**Metabolites identified in the hepatopancreas of juvenile Chinese mitten crabs (Eriocheir sinensis)**

The hepatopancreas is the crustacean digestive gland, combining roles that vertebrates split between the liver and pancreas, including digestive enzyme secretion, nutrient absorption, lipid storage and detoxification. Juvenile crabs were reared at the normal pH of 8 or under chronically alkaline water at pH 9 or 10, and sampled after 15 or 30 days. This list gathers the metabolites named across all of these conditions, without amounts.

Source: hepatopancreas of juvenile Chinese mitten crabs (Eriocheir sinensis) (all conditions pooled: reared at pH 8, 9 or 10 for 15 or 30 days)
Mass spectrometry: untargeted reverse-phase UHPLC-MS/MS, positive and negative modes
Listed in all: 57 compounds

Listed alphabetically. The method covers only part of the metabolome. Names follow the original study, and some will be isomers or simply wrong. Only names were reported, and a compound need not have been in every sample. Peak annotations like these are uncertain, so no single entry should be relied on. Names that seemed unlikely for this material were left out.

Ala-Lys; Argininosuccinic acid; Asn-Leu; Asparagine; Aspartic acid; Betaine; CAR 16:0; CAR 2:0; CAR 3:0; Carnitine; Cytosine; Deoxycytidine.
Docosahexaenoic acid; gamma-Glu-Ala; gamma-Glu-Leu; gamma-Glu-Phe; gamma-Glu-Val; Glutamic acid; Glutamine; Glycerophosphoinositol; GMP; Histidine; Inosine; Isoleucine or Alloisoleucine.
Leucine; LPC 14:0; LPC 16:1; LPC 18:2; LPC 20:5; LPC 22:6; LPE 16:0; LPE 22:6; Malic acid; Methionine; myo-Inositol; Pantothenic acid.
PC 18:0_18:3; Phe-Trp; Phenylalanine; Pipecolic acid; Proline; Ribose 5-phosphate; Ser-Ile; Ser-Leu; Ser-Lys; Ser-Met; Serine; Thr-Leu.
Thymine; Tryptophan; Tyr-Arg; Tyrosine; Val-Asn; Val-Leu; Val-Met; Val-Phe; Val-Ser.

Most identifications are free amino acids, short dipeptides and gamma-glutamyl dipeptides, alongside carnitine and several acylcarnitines that carry fatty acids into mitochondria for oxidation. The lysophospholipids include ones with the long polyunsaturated chains 20:5 and 22:6, and docosahexaenoic acid itself was also detected.